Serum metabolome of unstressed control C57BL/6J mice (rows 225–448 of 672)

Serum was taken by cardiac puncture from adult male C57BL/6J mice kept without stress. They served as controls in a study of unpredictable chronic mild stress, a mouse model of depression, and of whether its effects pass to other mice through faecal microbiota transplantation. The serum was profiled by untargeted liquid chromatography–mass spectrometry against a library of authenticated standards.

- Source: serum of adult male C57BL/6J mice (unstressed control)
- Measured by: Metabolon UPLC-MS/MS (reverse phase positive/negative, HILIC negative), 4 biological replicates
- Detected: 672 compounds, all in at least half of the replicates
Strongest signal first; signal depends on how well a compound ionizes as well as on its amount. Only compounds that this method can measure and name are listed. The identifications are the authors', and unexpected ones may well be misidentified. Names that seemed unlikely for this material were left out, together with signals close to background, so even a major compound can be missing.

| molecule | detected in |
| --- | --- |
| Catechol sulfate | 4/4 |
| Stearidonic acid | 4/4 |
| Pyridoxal | 4/4 |
| Methyl glucopyranoside | 4/4 |
| Retinol | 4/4 |
| SM 18:0;O2/16:0 | 4/4 |
| 2-Aminoheptanoic acid | 4/4 |
| Glycerol 3-phosphate | 4/4 |
| CAR 5:0 | 4/4 |
| CAR 14:0 | 4/4 |
| Cinnamoylglycine | 4/4 |
| Phosphate | 4/4 |
| Kynurenine | 4/4 |
| DG 18:1_20:4 | 4/4 |
| 3-Methyl-2-oxobutanoic acid | 4/4 |
| 2-Hydroxypalmitic acid | 4/4 |
| DG 18:2_20:4 | 4/4 |
| 2-Hydroxy-3-methylbutyric acid | 4/4 |
| Ribose | 4/4 |
| CAR 22:6 | 4/4 |
| N-Acetylalanine | 4/4 |
| PE 16:0_18:1 | 4/4 |
| gamma-Glu-Met | 4/4 |
| DG 16:1_18:2 | 4/4 |
| Ethylmalonic acid | 4/4 |
| N-Acetylhistidine | 4/4 |
| FA 24:6 | 4/4 |
| Homoarginine | 4/4 |
| PC P-16:0/18:2 | 4/4 |
| 2-Oxoarginine | 4/4 |
| Dodecanedioic acid | 4/4 |
| PE P-16:0/20:4 | 4/4 |
| Methylmalonic acid | 4/4 |
| SM 40:3;O2 | 4/4 |
| gamma-Glu-Ile | 4/4 |
| PE 18:1_18:2 | 4/4 |
| DG 16:0_18:1 | 4/4 |
| Cer 18:1;O2/16:0 | 4/4 |
| HexCer 18:1;O2/16:0 | 4/4 |
| CAR 16:1 | 4/4 |
| N-Acetylasparagine | 4/4 |
| Chiro-inositol | 4/4 |
| gamma-Glu-Leu | 4/4 |
| 5'-Methylthioadenosine | 4/4 |
| N-Monomethylarginine | 4/4 |
| Linoleoylcholine | 4/4 |
| Behenic acid | 4/4 |
| 14-HDoHE or 17-HDoHE | 4/4 |
| Indolelactic acid | 4/4 |
| PI 16:0_18:1 | 4/4 |
| Hypoxanthine | 4/4 |
| 2-Aminophenol sulfate | 4/4 |
| SM 18:1;O2/18:0 | 4/4 |
| Hexanoylglycine | 4/4 |
| 1-Methylnicotinamide | 4/4 |
| LPC 24:0 | 4/4 |
| N-Acetylarginine | 4/4 |
| N-Acetylaspartic acid | 4/4 |
| GMP | 4/4 |
| gamma-Glu-Lys | 4/4 |
| 16-Hydroxyhexadecanoic acid | 4/4 |
| 2-Hydroxyglutaric acid | 4/4 |
| Cysteine-glutathione disulfide | 4/4 |
| Pseudouridine | 4/4 |
| PI 18:0_18:1 | 4/4 |
| AMP | 4/4 |
| Cystathionine | 4/4 |
| Gluconic acid | 4/4 |
| N-Acetylglucosamine or N-Acetylgalactosamine | 4/4 |
| HexCer 18:1;O2/22:1 | 4/4 |
| N-Acetyltaurine | 4/4 |
| epsilon-(gamma-Glutamyl)lysine | 4/4 |
| 1-Methylimidazoleacetic acid | 4/4 |
| CAR 12:0 | 4/4 |
| gamma-Glu-Glu | 4/4 |
| Cer 40:2;O2 | 4/4 |
| Cer 18:2;O2/22:0 | 4/4 |
| 4-Hydroxyphenyllactic acid | 4/4 |
| Thioproline | 4/4 |
| 12,13-DiHOME | 4/4 |
| CAR 6:0 | 4/4 |
| Tartronic acid | 4/4 |
| Campesterol | 4/4 |
| 2-Oxoadipic acid | 4/4 |
| Pyroglutamine | 4/4 |
| N-Acetylglutamic acid | 4/4 |
| Phenylacetylglycine | 4/4 |
| Valeric acid | 4/4 |
| DG 34:3 | 4/4 |
| N-Methylproline | 4/4 |
| Tridecanedioic acid | 4/4 |
| Methylsuccinic acid | 4/4 |
| N5-Acetylornithine | 4/4 |
| Spermidine | 4/4 |
| DG 18:2_22:6 | 4/4 |
| gamma-Glu-His | 4/4 |
| Palmitoylcholine | 4/4 |
| Imidazolepropionic acid | 4/4 |
| 17-Methylstearic acid | 4/4 |
| 3-Hydroxybutyrylcarnitine | 4/4 |
| Cer 42:3;O2 | 4/4 |
| gamma-Glu-Phe | 4/4 |
| Arabitol or Xylitol | 4/4 |
| MG 18:3 | 4/4 |
| Isocitric acid | 4/4 |
| 2-Hydroxyadipic acid | 4/4 |
| 3-Hydroxystearic acid | 4/4 |
| Tricarballylic acid | 4/4 |
| 12-HHTrE | 4/4 |
| LPI 18:2 | 4/4 |
| N1-Methyl-2-pyridone-5-carboxamide | 4/4 |
| Cysteine | 4/4 |
| N6-Carboxymethyllysine | 4/4 |
| LPE P-16:0 | 4/4 |
| CAR 20:4 | 4/4 |
| SM 18:1;O2/18:1 or SM 18:2;O2/18:0 | 4/4 |
| Oxalic acid | 4/4 |
| LPC P-16:0 | 4/4 |
| Hydrocinnamic acid | 4/4 |
| SM 18:1;O2/14:0 or SM 16:1;O2/16:0 | 4/4 |
| DG 18:0_18:2 | 4/4 |
| FA 22:2 | 4/4 |
| Sphinganine 1-phosphate | 4/4 |
| CAR 10:1 | 4/4 |
| SM 39:2;O2 | 4/4 |
| CAR 8:0 | 4/4 |
| Mevalonolactone | 4/4 |
| cis-Aconitic acid | 4/4 |
| PC P-16:0/16:0 | 4/4 |
| Nervonic acid | 4/4 |
| Daidzein sulfate | 4/4 |
| DG 18:0_20:4 | 4/4 |
| beta-Muricholic acid | 4/4 |
| Biliverdin | 4/4 |
| CAR 10:0 | 4/4 |
| 8-Hydroxyoctanoic acid | 4/4 |
| 4-Pyridoxic acid | 4/4 |
| 7-Methylguanine | 4/4 |
| Homostachydrine | 4/4 |
| DG 18:2_18:3 | 4/4 |
| HexCer 18:2;O2/22:0 | 4/4 |
| N-Acetylmethionine | 4/4 |
| LPA 18:2 | 4/4 |
| N-Acetylleucine | 4/4 |
| Ectoine | 4/4 |
| Phenylpropionylglycine | 4/4 |
| 2-Hydroxystearic acid | 4/4 |
| PC P-16:0/18:1 | 4/4 |
| 3-Hydroxyhexadecanoic acid | 4/4 |
| Sarcosine | 4/4 |
| SM 35:1;O2 | 4/4 |
| N-Acetyltryptophan | 4/4 |
| N-Acetylthreonine | 4/4 |
| N-Acetylphenylalanine | 4/4 |
| Xylose | 4/4 |
| 3-(3-Hydroxyphenyl)propionic acid sulfate | 4/4 |
| Orotidine | 4/4 |
| Cer 38:1;O2 | 4/4 |
| 2-Hydroxy-3-methylpentanoic acid | 4/4 |
| Arachidonoylcholine | 3/4 |
| SM 18:2;O2/24:2 | 4/4 |
| Taurocholic acid | 4/4 |
| Cer 18:0;O2/16:0 | 4/4 |
| Isovalerylglycine | 4/4 |
| 9,10-DiHOME | 4/4 |
| 4-Acetamidobutanoic acid | 4/4 |
| 1-Methyladenosine | 4/4 |
| Argininic acid | 4/4 |
| Benzoic acid | 4/4 |
| FA 12:1 | 4/4 |
| Imidazoleacetic acid | 4/4 |
| MG 20:4 | 4/4 |
| Carboxyethyl-GABA | 4/4 |
| Formiminoglutamic acid | 3/4 |
| 2-Hydroxydecanoic acid | 4/4 |
| Picolinic acid | 4/4 |
| PE P-16:0/18:1 | 4/4 |
| SM 18:2;O2/23:1 | 4/4 |
| N-Formylmethionine | 4/4 |
| Phosphocholine | 4/4 |
| SM 18:0;O2/22:0 | 4/4 |
| LPI 18:0 | 4/4 |
| PE P-18:0/18:1 | 4/4 |
| CAR 18:0 | 4/4 |
| 2-Aminooctanoic acid | 4/4 |
| 7-Ketodeoxycholic acid | 4/4 |
| LPE P-18:0 | 4/4 |
| Pro-Gly | 4/4 |
| SM 38:2;O2 | 4/4 |
| DG 16:0_20:4 | 4/4 |
| 3-Hydroxydodecanoic acid | 4/4 |
| 3-Methylcrotonylglycine | 4/4 |
| Deoxycholic acid | 4/4 |
| Tetradecanedioic acid | 4/4 |
| 5-Methylcytidine | 4/4 |
| Deoxyuridine | 4/4 |
| N1-Acetylspermidine or N8-Acetylspermidine | 4/4 |
| LPG 18:2 | 4/4 |
| Bilirubin | 3/4 |
| CAR 5:0;DC | 4/4 |
| Cytosine | 4/4 |
| Adenine | 4/4 |
| Malonic acid | 4/4 |
| Indole-3-acetic acid | 4/4 |
| Homocitrulline | 4/4 |
| Xanthurenic acid | 4/4 |
| Docosahexaenoylcholine | 4/4 |
| Corticosterone | 4/4 |
| Guanosine | 4/4 |
| S-Methylmethionine | 4/4 |
| Arabinose | 4/4 |
| Valerylglycine | 4/4 |
| Thiamine | 4/4 |
| Cholic acid | 4/4 |
| SM 37:1;O2 | 4/4 |
| Tauromuricholic acid | 4/4 |
| N-Methylpipecolic acid | 4/4 |
| MG 20:3 | 4/4 |
| Butyrylglycine | 4/4 |
| CAR 18:3 | 4/4 |
| Histamine | 4/4 |
| Thymidine | 4/4 |
| gamma-Glu-Trp | 4/4 |
| Hypotaurine | 4/4 |